LPG 16:1

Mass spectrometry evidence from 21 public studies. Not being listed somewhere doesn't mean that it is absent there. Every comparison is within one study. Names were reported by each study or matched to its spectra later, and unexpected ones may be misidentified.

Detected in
cecal contents (Gallus gallus) | 2 studies
cultured cells (Alexandrium pacificum) | 1 study
cultured cells (Chaetoceros tenuissimus) | 1 study
HEC-1-B cells (Homo sapiens) | 1 study
shoot (Lavandula angustifolia) | 1 study
intestinal contents (Mus musculus) | 1 study
heart (Mus musculus) | 1 study
cultured cells (Mycolicibacterium smegmatis) | 1 study
leaf (Nicotiana tabacum with Bacillus velezensis) | 1 study
leaf (Oryza sativa) | 1 study
cultured cells (Pseudomonas aeruginosa) | 1 study
feces (Sus scrofa) | 1 study
blubber (Tursiops truncatus) | 1 study
leaf (Zea mays) | 1 study
enrichment culture (microbial community) | 1 study
anammox biofilm (microbial community) | 1 study
lake water (microbial community) | 1 study
hindgut (microbial community with Bombus terrestris) | 1 study

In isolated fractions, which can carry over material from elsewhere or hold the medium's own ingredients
cultured cells, membranes (Escherichia coli) | 1 study
cultured cells, membranes (Fusobacterium nucleatum) | 1 study
cultured cells, membranes (Fusobacterium varium) | 1 study

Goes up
post-herbivory (6 weeks after leaf beetle feeding) vs no herbivory [surface-sterilized leaves of field-grown Camellia sinensis (cultivar Zhuyeqi) tea plants]: 5.9-fold (n=3)

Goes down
patA deletion vs wild type [Mycolicibacterium smegmatis mc2 155 cells grown to mid-log phase in 7H9 medium]: 1.5-fold (n=6)
noon (12:00) vs night (2:00) sampling [phytoplankton from Lake Taihu surface water collected with a 20 µm net]: 2.3-fold (n=4)
elevated temperature vs ambient, 15 days after flowering [leaves of field-grown rice during grain filling]: 3.3-fold (n=6)
30 vs 15 days after flowering, ambient temperature [leaves of field-grown rice during grain filling]: 1.7-fold (n=6)
PEG-6000 osmotic stress (96 h) vs before treatment [leaves of Zea mays B73 seedlings]: 1.7-fold (n=3)